# Glyceric acid (entries 1 to 260 of 521)

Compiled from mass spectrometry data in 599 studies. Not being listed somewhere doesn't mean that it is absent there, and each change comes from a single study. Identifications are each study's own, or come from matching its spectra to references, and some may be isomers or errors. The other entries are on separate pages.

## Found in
feces (Mus musculus)	42 studies
blood serum (Homo sapiens)	39 studies
blood plasma (Homo sapiens)	37 studies
feces (Homo sapiens)	31 studies
blood serum (Mus musculus)	28 studies
liver (Mus musculus)	23 studies
urine (Homo sapiens)	13 studies
blood plasma (Mus musculus)	13 studies
cecal contents (Mus musculus)	12 studies
colon contents (Mus musculus)	10 studies
blood serum (Rattus norvegicus)	10 studies
brain (Mus musculus)	7 studies
leaf (Arabidopsis thaliana)	6 studies
cecal contents (Gallus gallus)	6 studies
blood (Homo sapiens)	5 studies
root (Arabidopsis thaliana)	4 studies
rumen fluid (Bos taurus)	4 studies
intestinal contents (Mus musculus)	4 studies
cultured cells (Escherichia coli)	3 studies
saliva (Homo sapiens)	3 studies
red blood cells (Homo sapiens)	3 studies
hippocampus (Mus musculus)	3 studies
kidney (Mus musculus)	3 studies
leaf (Nicotiana tabacum)	3 studies
blood plasma (Rattus norvegicus)	3 studies
feces (Rattus norvegicus)	3 studies
liver (Rattus norvegicus)	3 studies
cultured cells (Salmonella enterica)	3 studies
tuber (Solanum tuberosum)	3 studies
blood serum (Sus scrofa)	3 studies
hindgut (Apis mellifera)	2 studies
leaf (Arabidopsis thaliana with Pseudomonas syringae)	2 studies
shoot (Arabidopsis thaliana)	2 studies
seed (Arabidopsis thaliana)	2 studies
mycelium (Aspergillus fumigatus)	2 studies
blood plasma (Bos taurus)	2 studies
rectal contents (Bos taurus)	2 studies
cultured cells (Candida glabrata)	2 studies
rumen fluid (Capra hircus)	2 studies
cultured cells (Chlamydomonas reinhardtii)	2 studies
larva (Danio rerio)	2 studies
head (Drosophila melanogaster)	2 studies
blood plasma (Equus caballus)	2 studies
blood serum (Gallus gallus)	2 studies
nasal lavage fluid (Homo sapiens)	2 studies
breast milk (Homo sapiens)	2 studies
cultured cells (Klebsiella pneumoniae)	2 studies
cultured cells (Komagataella phaffii)	2 studies
shoot (Lotus japonicus)	2 studies
root (Medicago sativa)	2 studies
lung (Mus musculus)	2 studies
colon (Mus musculus)	2 studies
gastrocnemius muscle (Mus musculus)	2 studies
heart (Mus musculus)	2 studies
urine (Mus musculus)	2 studies
quadriceps muscle (Mus musculus)	2 studies
seed (Oryza sativa)	2 studies
grain (Oryza sativa)	2 studies
rumen fluid (Ovis aries)	2 studies
urine (Rattus norvegicus)	2 studies
cultured cells (Saccharomyces cerevisiae)	2 studies
cultured cells (Schizosaccharomyces pombe)	2 studies
cultured cells (Staphylococcus aureus)	2 studies
cultured cells (Synechococcus sp.)	2 studies
leaf (Vitis vinifera)	2 studies
leaf (Agave americana)	1 study
cultured cells (Alexandrium pacificum)	1 study
cultured cells (Alexandrium sp.)	1 study
leaf (Amaranthus caudatus)	1 study
seed (Amaranthus caudatus)	1 study
leaf (Amaranthus cruentus)	1 study
seed (Amaranthus cruentus)	1 study
leaf (Amaranthus hypochondriacus)	1 study
seed (Amaranthus hypochondriacus)	1 study
cultured cells (Amphidinium sp.)	1 study
skin (Anas platyrhynchos)	1 study
larva (Anisakis simplex)	1 study
seedling (Arabidopsis thaliana)	1 study
aerial parts (Arabidopsis thaliana)	1 study
root (Arachis hypogaea)	1 study
shoot (Arachis hypogaea)	1 study
conidia (Aspergillus nidulans)	1 study
polyp (Aurelia coerulea)	1 study
polyp (Aurelia coerulea with Bacillus paramycoides)	1 study
fruiting body (Auricularia heimuer)	1 study
cultured cells (Auxenochlorella pyrenoidosa)	1 study
leaf (Avena sativa)	1 study
grain (Avena sativa)	1 study
cultured cells (Bacillus siamensis)	1 study
cultured cells (Bacteria)	1 study
taproot (Beta vulgaris)	1 study
hemolymph (Bombus terrestris)	1 study
midgut (Bombyx mori)	1 study
whole organism (Bombyx mori)	1 study
whole larva (Bombyx mori)	1 study
lung (Bos grunniens)	1 study
rumen fluid (Bos grunniens)	1 study
jejunum (Bos grunniens)	1 study
jejunum (Bos grunniens with Escherichia coli)	1 study
jejunum (Bos grunniens with Escherichia coli with Pediococcus pentosaceus)	1 study
feces (Bos taurus)	1 study
blood serum (Bos taurus)	1 study
mammary gland (Bos taurus)	1 study
milk (Bos taurus)	1 study
shoot (Brassica napus)	1 study
leaf (Camelina sativa)	1 study
tea infusion (Camellia sinensis)	1 study
leaf (Camellia sinensis)	1 study
cultured cells (Candida albicans)	1 study
blood plasma (Canis lupus familiaris)	1 study
ovary (Canis lupus familiaris)	1 study
blood serum (Canis lupus familiaris)	1 study
inflorescence (Cannabis sativa)	1 study
blood plasma (Capra hircus)	1 study
skin (Capra hircus)	1 study
rectal contents (Capra hircus)	1 study
feces (Capra hircus)	1 study
pericarp (Capsicum annuum)	1 study
seed (Capsicum annuum)	1 study
placenta (Capsicum annuum)	1 study
calyx (Capsicum annuum)	1 study
fruit stalk (Capsicum annuum)	1 study
shoot apical meristem (Carica papaya)	1 study
feces (Cervus elaphus)	1 study
cultured cells (Chaetoceros sp.)	1 study
seed (Chenopodium quinoa)	1 study
leaf (Chimonobambusa quadrangularis)	1 study
cultured cells (Chlorella)	1 study
cultured cells (Chromochloris zofingiensis)	1 study
CHO cells (Cricetulus griseus)	1 study
needle (Cryptomeria fortunei)	1 study
leaf (Cucumis sativus)	1 study
hypocotyl (Cucurbita moschata)	1 study
root (Cucurbita pepo)	1 study
hindgut (Cyprinus carpio)	1 study
hindgut (Cyprinus carpio with Aeromonas hydrophila)	1 study
intestinal contents (Cyprinus carpio)	1 study
intestine (Danio rerio)	1 study
cultured cells (Ditylum sp.)	1 study
whole body (Drosophila melanogaster)	1 study
cultured cells (Dunaliella sp.)	1 study
liver (Eleutheronema tetradactylum)	1 study
intestine (Eleutheronema tetradactylum)	1 study
cultured cells (Emiliania huxleyi)	1 study
leaf (Epimedium brevicornu)	1 study
leaf (Epimedium brevicornu with Aspergillus cristatus)	1 study
blood serum (Felis catus)	1 study
feces (Felis catus)	1 study
ileal contents (Gallus gallus)	1 study
intestinal contents (Gallus gallus)	1 study
feces (Gallus gallus)	1 study
liver (Gallus gallus)	1 study
fruit flesh (Garcinia mangostana)	1 study
trophozoites (Giardia duodenalis)	1 study
trophozoites (Giardia duodenalis with Giardia lamblia virus)	1 study
leaf (Ginkgo biloba)	1 study
mycelium (Glomerella cingulata)	1 study
hypocotyl (Glycine max with Rhizoctonia solani)	1 study
fermented soybean (Glycine max)	1 study
tempeh (Glycine max with Rhizopus sp.)	1 study
leaf (Glycine max)	1 study
root (Glycine max)	1 study
seed (Glycine max)	1 study
stem (Glycine max)	1 study
leaf (Glycine soja)	1 study
root (Glycine soja)	1 study
cultured cells (Hannaella zeae)	1 study
HEK293 cells (Homo sapiens)	1 study
liver (Homo sapiens)	1 study
iPSC-derived cardiomyocytes (Homo sapiens)	1 study
colorectal tumor (Homo sapiens)	1 study
carotid atherosclerotic plaque (Homo sapiens)	1 study
NCI-H28 cells (Homo sapiens)	1 study
vaginal secretion (Homo sapiens)	1 study
vagina (Homo sapiens)	1 study
H1792 cells (Homo sapiens)	1 study
colostrum (Homo sapiens)	1 study
dried blood spot (Homo sapiens)	1 study
colon (Homo sapiens)	1 study
cerebrospinal fluid (Homo sapiens)	1 study
monocytes (Homo sapiens)	1 study
synovial fluid (Homo sapiens)	1 study
thrombus (Homo sapiens)	1 study
tear fluid (Homo sapiens)	1 study
seminal plasma (Homo sapiens)	1 study
AGS cells (Homo sapiens)	1 study
kidney (Homo sapiens)	1 study
biliary organoids (Homo sapiens)	1 study
Hep3B cells (Homo sapiens)	1 study
corneal epithelial cells (Homo sapiens)	1 study
corneal epithelial cells (Homo sapiens with Panax notoginseng)	1 study
A2780/DDP cells (Homo sapiens)	1 study
H1975 cells (Homo sapiens)	1 study
bronchial epithelial lining fluid (Homo sapiens)	1 study
sputum (Homo sapiens)	1 study
Ramos cells (Homo sapiens)	1 study
B cells (Homo sapiens)	1 study
B cells (Homo sapiens with Human gammaherpesvirus 4)	1 study
Jurkat cells (Homo sapiens)	1 study
PC-3M cells (Homo sapiens)	1 study
skin (Homo sapiens)	1 study
patient-derived xenograft tumor (Homo sapiens with Mus musculus)	1 study
breast tumor (Homo sapiens)	1 study
meconium (Homo sapiens)	1 study
leukocytes (Homo sapiens)	1 study
HepaRG cells (Homo sapiens)	1 study
MIA PaCa-2 cells (Homo sapiens)	1 study
SCC13 cells (Homo sapiens)	1 study
MCF-7 cells (Homo sapiens)	1 study
HSC-3 cells (Homo sapiens)	1 study
glioblastoma xenograft (Homo sapiens with Mus musculus)	1 study
nasal mucus (Homo sapiens)	1 study
ascending aorta (Homo sapiens)	1 study
pancreas (Homo sapiens)	1 study
Panc 10.05 cells (Homo sapiens)	1 study
leaf (Hordeum vulgare)	1 study
ISE6 cells (Ixodes scapularis)	1 study
ISE6 cells (Ixodes scapularis with Anaplasma phagocytophilum)	1 study
ISE6 cells (Ixodes scapularis with Borrelia burgdorferi)	1 study
ISE6 cells (Ixodes scapularis with Rickettsia buchneri)	1 study
flower (Kalanchoe fedtschenkoi)	1 study
shoot tip (Kalanchoe fedtschenkoi)	1 study
leaf (Kandelia obovata)	1 study
mycelium (Kitasatospora aureofaciens)	1 study
shoot (Lavandula angustifolia)	1 study
whole plant (Lemna aequinoctialis)	1 study
shoot (Lotus burttii)	1 study
shoot (Lotus corniculatus)	1 study
shoot (Lotus creticus)	1 study
shoot (Lotus filicaulis)	1 study
shoot (Lotus tenuis)	1 study
shoot (Lotus uliginosus)	1 study
anterior insular cortex (Macaca fascicularis)	1 study
parietal cortex (Macaca fascicularis)	1 study
primary visual cortex (Macaca fascicularis)	1 study
colon (Macaca fascicularis)	1 study
hemolymph (Macrobrachium rosenbergii)	1 study
seed (Medicago truncatula)	1 study
cultured cells (Microcystis aeruginosa)	1 study
intestinal contents (Micropterus salmoides)	1 study
chondrocytes (Mus musculus)	1 study
duodenal contents (Mus musculus)	1 study
jejunal contents (Mus musculus)	1 study
ileal contents (Mus musculus)	1 study
feces (Mus musculus with Romboutsia ilealis)	1 study
lung (Mus musculus with Aspergillus fumigatus)	1 study
blood (Mus musculus)	1 study
dorsal skin (Mus musculus)	1 study
feces (Mus musculus with Chlamydia muridarum)	1 study
heart left ventricle (Mus musculus)	1 study
group 2 innate lymphoid cells (Mus musculus)	1 study
hepatocellular carcinoma (Mus musculus)	1 study
feces (Mus musculus with Rhizopus microsporus)	1 study
jejunum (Mus musculus)	1 study
frontal lobe (Mus musculus)	1 study
feces (Mus musculus with Limosilactobacillus fermentum)	1 study
4T1 tumor (Mus musculus)	1 study
MSIE cells (Mus musculus)	1 study
colorectal tumor (Mus musculus)	1 study
subcutaneous adipose tissue (Mus musculus)	1 study